# DG 14:0_14:0

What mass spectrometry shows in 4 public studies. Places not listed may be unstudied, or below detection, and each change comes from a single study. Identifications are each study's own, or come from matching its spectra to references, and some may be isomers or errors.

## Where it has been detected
- whole adult (Drosophila melanogaster): 1 study
- Huh7 cells (Homo sapiens): 1 study
- blood serum (Homo sapiens): 1 study
- EO771 cells (Mus musculus): 1 study

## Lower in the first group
- palmitoleic acid (5 µM, 2 days) vs DMSO [mouse EO771 breast cancer cells]: 2.2× (n=3)